## Polar metabolites in fasting human urine from adults born prematurely, positive-mode HILIC LC-MS

Fasting urine from adults in a cohort of people born prematurely was diluted with water to a common specific gravity to remove differences due to hydration. Metabolites were separated by hydrophilic interaction chromatography and detected by mass spectrometry in positive ionization mode, which favours amines, quaternary ammonium compounds, nucleosides and acylcarnitines. Acylcarnitines are fatty acids linked to carnitine and are excreted in urine as a route for clearing excess acyl groups.

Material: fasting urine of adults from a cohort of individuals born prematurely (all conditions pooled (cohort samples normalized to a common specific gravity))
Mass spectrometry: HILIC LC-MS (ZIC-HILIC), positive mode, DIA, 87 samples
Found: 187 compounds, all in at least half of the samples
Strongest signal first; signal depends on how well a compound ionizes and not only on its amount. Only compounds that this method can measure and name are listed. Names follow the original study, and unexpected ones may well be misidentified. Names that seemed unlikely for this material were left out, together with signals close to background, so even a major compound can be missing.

| Metabolite | Found in |
| --- | --- |
| 1-Methylnicotinamide | 87/87 |
| Trimethylamine N-oxide | 87/87 |
| Betaine | 87/87 |
| Pro-Hyp | 87/87 |
| CAR 5:0 | 87/87 |
| 1-Methyladenosine | 87/87 |
| Uric acid | 87/87 |
| N-(3-Acetamidopropyl)pyrrolidin-2-one | 87/87 |
| 3-Methylhistidine | 87/87 |
| 7-Methylguanine | 87/87 |
| Guanidoacetic acid | 87/87 |
| N-Acetylisoputreanine | 87/87 |
| Histidine | 87/87 |
| N-Acetylarginine | 87/87 |
| Choline | 87/87 |
| CAR 10:1;O | 87/87 |
| CAR 10:1 | 87/87 |
| CAR 6:0;O2 | 87/87 |
| N1-Methyl-2-pyridone-5-carboxamide | 87/87 |
| N2,N2-Dimethylguanosine | 87/87 |
| SDMA | 87/87 |
| Indoleacetyl glutamine | 87/87 |
| CAR 7:1 | 87/87 |
| Hippuric acid | 87/87 |
| CAR 5:1 | 87/87 |
| Urocanic acid | 87/87 |
| N-Acetylcarnosine | 87/87 |
| CAR 12:1;OH | 87/87 |
| Taurine | 87/87 |
| Glutamine | 87/87 |
| 1-Methylguanosine | 87/87 |
| N1-Methyl-4-pyridone-3-carboxamide | 87/87 |
| CAR 3:0 | 87/87 |
| CAR 5:0;OH | 87/87 |
| CAR 8:0;OH | 87/87 |
| O-Sulfotyrosine | 87/87 |
| Succinyladenosine | 87/87 |
| Pseudouridine | 87/87 |
| Methylmalonylcarnitine | 87/87 |
| 5-Methylthioribose | 87/87 |
| N-Methyl-trans-4-hydroxyproline | 87/87 |
| Tryptophan | 87/87 |
| N6,N6,N6-Trimethyllysine | 87/87 |
| 2'-O-Methylinosine | 87/87 |
| Paraxanthine | 87/87 |
| Kynurenic acid | 87/87 |
| Tyrosine | 87/87 |
| Picolinoylglycine | 87/87 |
| Deoxycarnitine | 87/87 |
| CAR 8:0 | 87/87 |
| 4-Guanidinobutanoic acid | 87/87 |
| Guanidinosuccinic acid | 87/87 |
| Phenylalanine | 87/87 |
| Adenosine | 87/87 |
| 2-Piperidone | 87/87 |
| Hydroxyhexanoylcarnitine | 87/87 |
| N-Acetylhistidine | 87/87 |
| Tryptophan N-glucoside | 87/87 |
| N-Acetylputrescine | 87/87 |
| Indolylacryloylglycine | 87/87 |
| Dimethylglycine | 87/87 |
| Ile-Ala | 87/87 |
| CAR 10:0 | 87/87 |
| delta-Guanidinovaleric acid | 87/87 |
| N-Acetylalliin | 87/87 |
| 5-Hydroxytryptophan | 87/87 |
| N4-Acetylcytidine | 87/87 |
| Alanine betaine | 87/87 |
| CAR 7:0 | 87/87 |
| Leu-Asp | 87/87 |
| CAR 6:1 | 87/87 |
| N-Acetylneuraminic acid | 87/87 |
| 2-Methylguanosine | 87/87 |
| Xanthine | 87/87 |
| 3-Methylcytosine | 87/87 |
| 5-Acetylamino-6-amino-3-methyluracil | 87/87 |
| CAR 6:0 | 87/87 |
| 6-Amino-5-formamido-1,3-dimethyluracil | 87/87 |
| 4-Acetamidobutanoic acid | 87/87 |
| Xanthurenic acid | 87/87 |
| Valine | 87/87 |
| N6,N6-Dimethyllysine | 87/87 |
| cis-Urocanic acid | 87/87 |
| N-Acetylglutamine | 87/87 |
| CAR 4:0;OH | 87/87 |
| N-Carbamoylglutamic acid | 87/87 |
| 1,7-Dimethyluric acid | 87/87 |
| 1-Methyluric acid | 87/87 |
| Homocitrulline | 87/87 |
| Dihydrobiopterin | 87/87 |
| N2-Acetyllysine | 87/87 |
| Threonine | 87/87 |
| Serine | 87/87 |
| Imidazoleacetic acid | 87/87 |
| CAR 4:1 | 87/87 |
| Leucine | 87/87 |
| N6-Acetyllysine | 87/87 |
| 3-Hydroxyhippuric acid | 87/87 |
| 7-Methyluric acid | 87/87 |
| Hypaphorine | 87/87 |
| 1-Methylhypoxanthine | 87/87 |
| Asp-Leu | 87/87 |
| Asn-Val | 87/87 |
| Dihydroxyindole glucuronide | 87/87 |
| Proline | 87/87 |
| Isoleucine | 87/87 |
| Maltose | 87/87 |
| Ectoine | 87/87 |
| Asparagine | 87/87 |
| N-Acetylthreonine | 87/87 |
| Acadesine | 87/87 |
| 5'-Methylthioadenosine | 87/87 |
| CAR 12:1 | 87/87 |
| Dihydrothymine | 87/87 |
| Asp-Phe | 87/87 |
| Urea | 87/87 |
| N-Acetylcitrulline | 87/87 |
| 1-Methylhydantoin | 87/87 |
| N-Acetyltryptophan | 87/87 |
| Methionine | 87/87 |
| Guanine | 87/87 |
| N-Acetylasparagine | 87/87 |
| 2-Aminoadipic acid | 87/87 |
| Xanthosine | 87/87 |
| Gly-Pro | 87/87 |
| Cinnamoylglycine | 87/87 |
| gamma-Glu-Phe | 87/87 |
| 6-Hydroxy-5-methoxyindole glucuronide | 87/87 |
| Kynurenine | 87/87 |
| 6-Amino-5-(N-methylformylamino)-1-methyluracil | 87/87 |
| N-Acetylgalactosamine | 87/87 |
| Isovalerylglycine | 87/87 |
| Alliin | 87/87 |
| Riboflavin | 87/87 |
| N-Acetylleucine | 87/87 |
| Alanine | 87/87 |
| Glutamic acid | 87/87 |
| Biopterin | 87/87 |
| Dihydrocaffeic acid 3-O-glucuronide | 87/87 |
| Pyrogallol glucuronide | 87/87 |
| Glycine | 87/87 |
| N-Acetylornithine | 87/87 |
| N-Methylproline | 87/87 |
| 5-Methylcytosine | 87/87 |
| Nicotinamide | 87/87 |
| Neopterin | 87/87 |
| Caffeine | 87/87 |
| Cystine | 87/87 |
| S-Sulfocysteine | 87/87 |
| CAR 14:2 | 87/87 |
| Tyramine | 87/87 |
| 1,3-Dimethyluric acid | 87/87 |
| Sucrose | 87/87 |
| Vanilloylglycine | 87/87 |
| Deoxyinosine | 87/87 |
| Daidzein 4'-O-glucuronide | 87/87 |
| 3-Methyloxindole | 87/87 |
| 3-Hydroxykynurenine | 87/87 |
| Methionine sulfoxide | 87/87 |
| N-Acetylisoleucine | 87/87 |
| Cytidine | 87/87 |
| Phenylalanine betaine | 87/87 |
| Methylhippuric acid | 87/87 |
| 5-Hydroxyindoleacetic acid | 87/87 |
| Lysine | 87/87 |
| Enterolactone glucuronide | 87/87 |
| N-Acetyltyrosine | 87/87 |
| Allantoic acid | 87/87 |
| Glu-Tyr | 87/87 |
| 7-Methylguanosine | 87/87 |
| Ethanolamine | 87/87 |
| Phenylacetylglycine | 87/87 |
| Allantoin | 87/87 |
| Anserine | 87/87 |
| Salicyluric acid | 87/87 |
| Sulforaphane-N-acetylcysteine | 87/87 |
| Inosine | 87/87 |
| Carnosine | 87/87 |
| N6-Methyllysine | 87/87 |
| Glycitein 4'-O-glucuronide | 87/87 |
| Acetaminophen glucuronide | 87/87 |
| 1,3,7-Trimethyluric acid | 87/87 |
| S-Adenosylhomocysteine | 87/87 |
| 3-(Cystein-S-yl)acetaminophen | 87/87 |
| N-Acetyl-S-(N-allylthiocarbamoyl)cysteine | 87/87 |
| 5-Hydroxyomeprazole | 87/87 |
| Glycocholic acid | 86/87 |

1-Methylnicotinamide, an end product of niacin and NAD breakdown like the pyridone carboxamides, ranks next to trimethylamine N-oxide and betaine, compounds tied to choline metabolism and diet. Short-chain acylcarnitines such as CAR 5:0 and CAR 3:0 are prominent, as are methylated nucleosides like 1-methyladenosine and N2,N2-dimethylguanosine that come from RNA turnover. Drug metabolites such as acetaminophen conjugates reflect individual medication use.